**Poplar rhizosphere soil metabolites across untreated, low-rate and high-rate biogas slurry plots**

Biogas slurry is the liquid digestate left after anaerobic digestion of organic waste, rich in nitrogen, phosphorus and potassium. Poplar plantation plots in a randomized block design were left untreated or sprayed three times a year for several years with slurry at 250 or 375 m3 per hectare per year. Rhizosphere soil from each plot was then profiled by untargeted liquid chromatography–mass spectrometry.

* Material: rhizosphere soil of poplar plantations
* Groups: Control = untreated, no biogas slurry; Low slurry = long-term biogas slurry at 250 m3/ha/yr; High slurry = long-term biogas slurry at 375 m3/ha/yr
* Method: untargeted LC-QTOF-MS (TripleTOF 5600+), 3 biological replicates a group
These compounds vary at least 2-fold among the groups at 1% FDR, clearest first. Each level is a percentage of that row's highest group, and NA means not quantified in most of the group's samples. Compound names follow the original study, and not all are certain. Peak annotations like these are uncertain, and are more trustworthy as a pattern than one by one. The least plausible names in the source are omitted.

Molecule	Control	Low slurry	High slurry
Deoxyuridine	43	100	15
Hypoxanthine	47	100	16
Deoxyguanosine	48	100	26
Lauric acid	100	40	92
Pyroglutamic acid	78	100	28

Deoxyuridine, deoxyguanosine and hypoxanthine peak in soil given the lower slurry rate and fall below untreated levels at the higher rate, so the response to dose is not monotonic. Lauric acid follows the opposite pattern, lowest at the lower rate.